Caffeic acid 3-glucoside

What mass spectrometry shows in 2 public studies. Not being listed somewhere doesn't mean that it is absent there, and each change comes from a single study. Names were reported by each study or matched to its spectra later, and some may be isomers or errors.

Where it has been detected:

• fruit (Solanum lycopersicum)  1 study

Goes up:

• xylem sap of greenhouse-grown Populus × canescens clone INRA 717-1B4 plants | 0.4 mM vs 2.0 mM ammonium | 2.3-fold (n=6)
• xylem sap of greenhouse-grown Populus × canescens clone INRA 717-1B4 plants | 0.4 mM vs 2.0 mM nitrate | 3.3-fold (n=5)

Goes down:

• xylem sap of greenhouse-grown Populus × canescens clone INRA 717-1B4 plants | 8.0 mM vs 2.0 mM ammonium | 2.9-fold (n=6)
• xylem sap of greenhouse-grown Populus × canescens clone INRA 717-1B4 plants | 8.0 mM vs 2.0 mM nitrate | 3.4-fold (n=6)